# Metabolites detected in human adipocytes differentiated in vitro from adipose-derived stem cells

Mesenchymal stem cells from human subcutaneous fat were differentiated in culture into mature, lipid-storing adipocytes. They were then left untreated or exposed for two days to sodium arsenite, an environmental toxicant linked to obesity and type 2 diabetes. Cell extracts were surveyed by reverse-phase liquid chromatography with high-resolution mass spectrometry in positive ion mode. This list names the metabolites identified across all conditions together, without amounts.

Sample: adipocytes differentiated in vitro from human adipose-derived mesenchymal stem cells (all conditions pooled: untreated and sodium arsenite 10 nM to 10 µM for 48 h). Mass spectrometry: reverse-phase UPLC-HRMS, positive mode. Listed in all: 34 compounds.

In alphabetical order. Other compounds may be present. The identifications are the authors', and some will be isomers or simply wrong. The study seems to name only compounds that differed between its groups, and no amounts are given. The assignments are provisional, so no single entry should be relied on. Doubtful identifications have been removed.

Adenosine
AMP
Cer 18:1;O2/16:0
Cer 18:1;O2/22:0
Cer 18:1;O2/24:0
Cer 18:1;O2/24:1
Choline
Cysteine-glutathione disulfide
DG 14:0_18:1
DG 18:0_20:4
gamma-Glu-Cys
Glucose 6-phosphate
Glutamic acid
Glutamine
Glutathione
Glutathione disulfide
Glycerophosphocholine
Inosine
LPE 18:0
LPE 20:4
LPE P-18:0
LPE P-18:1
MG 16:0
PA 16:0_18:1
PA 16:0_18:2
PA 18:1_18:1
Pantothenic acid
PE 16:0_16:0
PE 20:4/P-18:1
PE P-18:0_20:4
PG 16:0_18:2
Spermidine
Sphinganine
Taurine

The glutathione pathway is well represented: gamma-glutamylcysteine (its biosynthetic precursor), glutathione, glutathione disulfide and cysteine-glutathione disulfide were all identified. These are relevant because arsenic triggers an oxidative stress response. Many of the remaining names are membrane and storage lipids, including ceramides, plasmalogen phosphatidylethanolamines, phosphatidic acids and diacylglycerols. All cultures derive from cells of two donors, so the replicates are repeat cultures from two individuals.